Title: Chicoric acid

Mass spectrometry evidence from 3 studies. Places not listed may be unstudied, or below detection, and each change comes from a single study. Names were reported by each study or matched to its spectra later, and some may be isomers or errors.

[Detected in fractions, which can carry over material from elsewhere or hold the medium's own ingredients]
leaf apoplast, apoplastic fluid (Lactuca sativa with Escherichia coli): 1 study

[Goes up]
variety Takine vs Symphonie, both forced 3 weeks at 16 °C [leaves of forced Belgian endive (Cichorium intybus) chicons]: 3.4x (n=10)
5 days of storage at 7 °C vs just after cutting, fast-browning cultivar [fresh-cut leaf midribs of iceberg lettuce (Lactuca sativa)]: 4.6x (n=5)
5 days of storage at 7 °C vs just after cutting, slow-browning cultivar [fresh-cut leaf midribs of iceberg lettuce (Lactuca sativa)]: 9.5x (n=4)